Leaf versus fine-root metabolites of hedge bedstraw (Galium mollugo) from a grassland biodiversity experiment

Hedge bedstraw is a perennial herb of the madder family (Rubiaceae). It was sampled at peak biomass in a grassland biodiversity experiment near Jena, Germany, whose plots range from one to sixty sown species. Leaves and washed fine roots of the same plants were extracted in aqueous methanol and profiled by reversed-phase LC-MS in positive mode, with plots of all diversity levels pooled. Compound names are tentative predictions from fragmentation spectra.

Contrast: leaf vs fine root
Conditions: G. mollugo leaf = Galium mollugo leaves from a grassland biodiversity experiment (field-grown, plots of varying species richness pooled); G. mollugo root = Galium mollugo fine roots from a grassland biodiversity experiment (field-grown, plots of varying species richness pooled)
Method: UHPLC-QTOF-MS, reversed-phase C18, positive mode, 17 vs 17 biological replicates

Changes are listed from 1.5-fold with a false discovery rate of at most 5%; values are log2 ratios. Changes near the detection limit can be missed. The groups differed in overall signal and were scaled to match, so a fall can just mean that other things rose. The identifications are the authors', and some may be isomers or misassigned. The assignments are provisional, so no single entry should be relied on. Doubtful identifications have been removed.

Of 60 compounds compared, 8 were higher and 4 lower in “G. mollugo leaf” than in “G. mollugo root”.

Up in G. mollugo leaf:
Chrysoeriol: +5.7, 17/17 agree, q=1e-12; 4,5-Dicaffeoylquinic acid: +4.3, 17/17 agree, q=2e-06; LPE 18:3: +2.1, 17/17 agree, q=2e-11; Gallic acid: +1.8, 17/17 agree, q=6e-11; Tyrosine: +1.7, 17/17 agree, q=3e-06; Vanillin: +1.4, 16/17 agree, q=2e-06; 3-O-Feruloylquinic acid: +1.3, 16/17 agree, q=0.01; LPC 16:0: +0.8, 17/17 agree, q=0.0003.

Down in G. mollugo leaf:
Sinapic acid: -4.4, 12/12 agree, q=2e-13; Vanillic acid: -2.8, 17/17 agree, q=3e-15; Catechin: -2.5, 15/15 agree, q=0.006; Glutamine: -1.9, 17/17 agree, q=1e-12.

The leaves stand out for chrysoeriol, about 50-fold higher, and 4,5-dicaffeoylquinic acid. Fine roots are richer in sinapic acid, vanillic acid and catechin. Roots were washed from soil cores.